**PE 16:1_18:2**

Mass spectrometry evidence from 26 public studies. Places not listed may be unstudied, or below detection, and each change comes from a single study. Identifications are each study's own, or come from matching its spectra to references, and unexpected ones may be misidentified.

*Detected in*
* liver (Mus musculus) — 3 studies
* cultured cells (Candida albicans) — 2 studies
* embryo (Anopheles gambiae) — 1 study
* liver (Aquarana catesbeiana) — 1 study
* whole adult (Drosophila melanogaster) — 1 study
* HCCLM3 cells (Homo sapiens) — 1 study
* HEK293T cells (Homo sapiens) — 1 study
* breast cancer xenograft (Homo sapiens with Mus musculus) — 1 study
* breast cancer xenograft (Homo sapiens with Mus musculus with Gallus gallus) — 1 study
* LIM1215 cells (Homo sapiens) — 1 study
* saliva (Homo sapiens) — 1 study
* gingiva (Homo sapiens) — 1 study
* HepG2 cells (Homo sapiens) — 1 study
* cancer-associated adipocytes (Mus musculus) — 1 study
* skin wound (Mus musculus) — 1 study
* spleen B cells (Mus musculus) — 1 study
* inguinal white adipose tissue (Mus musculus) — 1 study
* colon (Mus musculus) — 1 study
* milk (Mus musculus) — 1 study
* heart (Mus musculus) — 1 study
* kidney (Mus musculus) — 1 study
* alveolar macrophages (Mus musculus) — 1 study
* backfat (Sus scrofa) — 1 study
* larva (Tenebrio molitor) — 1 study

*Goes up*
* biofilm-infected diabetic skin wound tissue of C57BL/6J mice | Rhein hydrogel vs vehicle | 1.5-fold (n=3)

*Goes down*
* kidneys of 8-month-old female C57BL/6J mice | high-fat diet vs normal control chow | 2.8-fold (n=3)